**Hindgut metabolites of honey bees colonized with a core community lacking Lactobacillus Firm-5**

Gnotobiotic worker bees were colonized either with the full defined core gut community or with the community minus its Lactobacillus (Firm-5) strains. Firm-5 lactobacilli are abundant hindgut bacteria that ferment pollen-derived sugars and phenolic compounds. Hindguts were collected after a week and profiled by gas chromatography–mass spectrometry.

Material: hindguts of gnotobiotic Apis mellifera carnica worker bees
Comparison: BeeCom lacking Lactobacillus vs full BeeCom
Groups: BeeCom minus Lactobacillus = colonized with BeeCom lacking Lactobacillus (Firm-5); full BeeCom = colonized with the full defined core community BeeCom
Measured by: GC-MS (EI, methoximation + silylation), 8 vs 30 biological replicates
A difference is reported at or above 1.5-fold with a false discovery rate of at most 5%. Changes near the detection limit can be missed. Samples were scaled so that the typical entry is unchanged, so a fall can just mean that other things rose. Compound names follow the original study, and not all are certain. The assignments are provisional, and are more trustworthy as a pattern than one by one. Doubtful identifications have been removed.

Of 78 compounds compared, 6 were higher and 12 lower in “BeeCom minus Lactobacillus” than in “full BeeCom”.

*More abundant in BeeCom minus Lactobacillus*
{"Metabolite": "N-Acetylglucosamine", "Factor": "14-fold", "Same direction in": "8/8"}
{"Metabolite": "Sorbitol", "Factor": "8.6-fold", "Same direction in": "8/8"}
{"Metabolite": "Citric acid", "Factor": "7.5-fold", "Same direction in": "8/8"}
{"Metabolite": "Caffeic acid", "Factor": "7.2-fold", "Same direction in": "8/8"}
{"Metabolite": "4-Hydroxycinnamic acid", "Factor": "3.2-fold", "Same direction in": "7/8"}
{"Metabolite": "Adenine", "Factor": "2.5-fold", "Same direction in": "8/8"}

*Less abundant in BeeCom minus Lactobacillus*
{"Compound": "Desaminotyrosine", "Factor": "11-fold", "Same direction in": "8/8"}
{"Compound": "2-Hydroxyisocaproic acid", "Factor": "7.9-fold", "Same direction in": "8/8"}
{"Compound": "GABA", "Factor": "7.6-fold", "Same direction in": "8/8"}
{"Compound": "Indolelactic acid", "Factor": "4.3-fold", "Same direction in": "8/8"}
{"Compound": "Kynurenine", "Factor": "4.2-fold", "Same direction in": "6/8"}
{"Compound": "Lysine", "Factor": "3-fold", "Same direction in": "6/8"}
{"Compound": "Succinic acid", "Factor": "2.9-fold", "Same direction in": "8/8"}
{"Compound": "4-Hydroxyphenyllactic acid", "Factor": "2.6-fold", "Same direction in": "7/8"}
{"Compound": "Glycerol 2-phosphate", "Factor": "2.5-fold", "Same direction in": "8/8"}
{"Compound": "Phenyllactic acid", "Factor": "1.8-fold", "Same direction in": "7/8"}
{"Compound": "Proline", "Factor": "1.8-fold", "Same direction in": "8/8"}
{"Compound": "Histidine", "Factor": "1.5-fold", "Same direction in": "6/8"}

Without Lactobacillus, diet-derived compounds such as sorbitol, citric acid, caffeic acid and 4-hydroxycinnamic acid stay higher. Bacterial amino acid products such as desaminotyrosine, 2-hydroxyisocaproic acid, indolelactic acid and phenyllactic acid are lower. The shift resembles a partial return toward the germ-free state.